Title: Serum metabolites of mice fed a ketogenic diet versus a control purified diet, before alpelisib dosing

Mice were fed either a ketogenic diet or a high-carbohydrate control purified diet. Both diets lack most of the plant phytochemicals found in standard chow. Serum was collected from tail blood at the 0 h point of a time course with alpelisib, a PI3Kα inhibitor. This comparison isolates the effect of macronutrient composition, high fat and very low carbohydrate against high carbohydrate, on circulating metabolites. The study finds that, contrary to the usual account, macronutrients and insulin suppression do not explain the ketogenic diet's boost to PI3K inhibitors.

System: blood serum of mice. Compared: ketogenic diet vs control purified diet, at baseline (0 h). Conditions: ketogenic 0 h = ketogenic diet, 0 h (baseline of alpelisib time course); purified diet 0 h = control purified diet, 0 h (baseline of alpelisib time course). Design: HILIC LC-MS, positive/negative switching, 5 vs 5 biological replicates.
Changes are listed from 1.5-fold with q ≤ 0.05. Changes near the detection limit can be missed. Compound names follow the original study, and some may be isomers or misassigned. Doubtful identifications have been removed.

Of 157 compounds tested, 10 were higher and 16 lower in “ketogenic 0 h” than in “purified diet 0 h”.

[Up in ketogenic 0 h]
3-Hydroxybutyric acid: 6.7-fold; Phenol sulfate: 3.2-fold; 3-Hydroxy-3-methylglutaric acid (tentative): 3.1-fold; LPE 18:2: 3-fold; Acetoacetic acid: 2.9-fold; Acetylglycine: 2.3-fold; Hippuric acid: 1.9-fold; 4-Hydroxyphenyllactic acid: 1.9-fold; Methylhistidine: 1.8-fold; LPC 18:2: 1.6-fold.

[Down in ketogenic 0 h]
PE P-18:0/22:6: 3.5-fold; p-Cresol glucuronide: 3.4-fold; Cresol sulfate: 3.3-fold; Indoxyl sulfate: 3.3-fold; Kynurenic acid: 2.9-fold; FA 16:1: 2.7-fold; Indole-3-propionic acid: 2.3-fold; Tryptophan: 2.2-fold; Phenylpropionylglycine: 2.1-fold; Isoleucine: 2-fold; FA 22:4: 1.9-fold; Valine: 1.8-fold; FA 20:3: 1.7-fold; FA 22:5: 1.6-fold; Phenylalanine: 1.6-fold; Leucine: 1.6-fold.

The ketone bodies 3-hydroxybutyric acid and acetoacetic acid are higher on the ketogenic diet, as expected from very low carbohydrate intake. Several gut-microbial products of aromatic amino acids, including cresol sulfate, p-cresol glucuronide, indoxyl sulfate and indole-3-propionic acid, are lower. The branched-chain amino acids are modestly lower as well.